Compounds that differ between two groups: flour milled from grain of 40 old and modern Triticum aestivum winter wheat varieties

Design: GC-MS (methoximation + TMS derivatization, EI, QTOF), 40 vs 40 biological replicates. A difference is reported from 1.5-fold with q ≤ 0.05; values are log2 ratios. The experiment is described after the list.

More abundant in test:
metabolite	log2_fold_change
Glutamine	+2.6
Proline	+1.9
Methionine	+1.7
Asparagine	+1.4
Allantoin	+1.4
Azelaic acid	+1.2
Leucine or Isoleucine	+1.1
Pyrrole-2-carboxylic acid	+1.1
Serine	+1.0
Valine	+0.7
Lysine	+0.7
Glutamic acid	+0.6

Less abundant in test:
metabolite	log2_fold_change
Glucaric acid	-0.9

What differed: grown at Gatersleben vs grown at Hohenheim (same 40 varieties). Forty old and modern winter bread-wheat varieties were grown in field plots at Gatersleben in central Germany and at Hohenheim in south-west Germany during the 2015/16 season. Flour from each variety at each site was extracted and profiled by gas chromatography–mass spectrometry after derivatization. Because the same varieties appear on both sides, the comparison reflects the growing environment rather than genotype.

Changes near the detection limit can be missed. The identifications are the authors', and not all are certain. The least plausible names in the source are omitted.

Gatersleben flour carries more free amino acids, most strongly glutamine, along with proline, methionine, asparagine, serine, branched-chain amino acids and the ureide allantoin. Glucaric acid is lower there. Such a shift in free amino acids can follow differences in nutrient supply or stress during grain filling, but the sites differ in soil, climate and management, so the study does not pinpoint a cause.